# Fecal cationic metabolites in mouse DSS colitis versus untreated controls

Colitis was induced in C57BL/6J mice with 2% dextran sulfate sodium in the drinking water for 5 days, followed by 5 days of plain water. DSS damages the colonic epithelium and causes ulceration and bleeding. Feces taken on day 10 were compared with those of water-only mice, using targeted positive-mode HILIC mass spectrometry.

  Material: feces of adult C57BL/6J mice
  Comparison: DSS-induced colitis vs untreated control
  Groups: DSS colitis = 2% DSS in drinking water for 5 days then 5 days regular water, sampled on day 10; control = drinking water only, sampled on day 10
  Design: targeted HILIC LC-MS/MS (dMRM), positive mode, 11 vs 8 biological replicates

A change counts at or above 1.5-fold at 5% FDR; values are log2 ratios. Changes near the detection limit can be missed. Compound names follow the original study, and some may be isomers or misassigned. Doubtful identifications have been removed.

Of 104 compounds tested, 33 were higher and 25 lower in “DSS colitis” than in “control”.

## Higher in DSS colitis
metabolite	log2 ratio	consistent replicates	q
Arginine	+4.4	11/11	9e-10
CAR 6:0	+4.2	11/11	0.01
CAR 5:0-DC	+4.0	11/11	0.01
Leucine	+3.5	11/11	2e-07
Phenylalanine	+3.4	11/11	1e-06
Tryptophan	+3.0	11/11	4e-07
CAR 3:0	+3.0	11/11	0.0001
Valine	+2.9	11/11	4e-07
CAR 2:0	+2.9	11/11	0.0003
CAR 4:0	+2.8	11/11	0.0009
Tyrosine	+2.7	11/11	3e-07
CAR 10:0	+2.6	11/11	0.05
CAR 5:0	+2.5	11/11	4e-05
Glutamine	+2.5	11/11	3e-06
Carnitine	+2.5	11/11	6e-05
Creatinine	+2.5	11/11	0.02
Methionine	+2.2	11/11	3e-06
Lysine	+2.1	11/11	7e-06
Taurine	+2.1	11/11	0.0009
Trimethylamine	+2.1	10/11	0.01
Asparagine	+2.1	8/11	0.04
Glycine	+1.8	11/11	0.0004
Histidine	+1.8	11/11	2e-05
Choline	+1.7	11/11	0.0003
Dimethylglycine	+1.6	11/11	0.02
Isoleucine	+1.6	11/11	0.0003
Serine	+1.5	11/11	0.0002
N6,N6,N6-Trimethyllysine	+1.3	11/11	0.0003
CAR 12:0	+1.3	10/11	0.02
Alanine	+1.2	11/11	2e-05
Carnosine	+1.1	8/11	0.04
Proline	+0.9	10/11	0.006
Betaine	+0.8	9/11	0.03

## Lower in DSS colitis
compound	log2 ratio	consistent replicates	q
Deoxyadenosine	-4.9	11/11	4e-05
NAD+	-3.0	11/11	1e-05
N-Acetylputrescine	-2.6	11/11	2e-05
Adenosine	-2.5	10/11	0.001
Biotin	-2.1	11/11	2e-05
Epinephrine	-2.1	11/11	4e-05
Pantothenic acid	-2.1	11/11	3e-05
N-Acetylasparagine	-1.9	11/11	0.0002
N-Methylglutamic acid	-1.8	11/11	0.0001
Anserine	-1.8	11/11	2e-05
5-Hydroxyindoleacetic acid	-1.8	11/11	0.0002
Pipecolic acid	-1.8	9/11	0.04
4-Acetamidobutanoic acid	-1.8	11/11	0.0001
Thymine	-1.7	11/11	4e-05
Nicotinamide	-1.7	10/11	0.004
4-Pyridoxic acid	-1.4	11/11	0.0004
N-Acetyllysine	-1.4	11/11	3e-06
Nicotinic acid	-1.4	10/11	0.0005
beta-Alanine or Sarcosine	-1.3	11/11	0.001
GABA	-1.2	10/11	0.008
Riboflavin	-1.1	10/11	0.002
3-Methylhistamine	-1.0	10/11	0.003
Imidazoleacetic acid	-0.9	11/11	0.02
5'-Methylthioadenosine	-0.8	10/11	0.002
Kynurenic acid	-0.7	10/11	0.02

Free amino acids rise several-fold in colitic feces, with arginine, leucine, phenylalanine, tryptophan and valine leading, along with carnitine and short-chain acylcarnitines. This is consistent with blood, mucus and shed epithelial cells entering the lumen. NAD+, deoxyadenosine, adenosine and several B vitamins (pantothenic acid, nicotinamide, riboflavin, biotin) fall, pointing to a disrupted microbial community.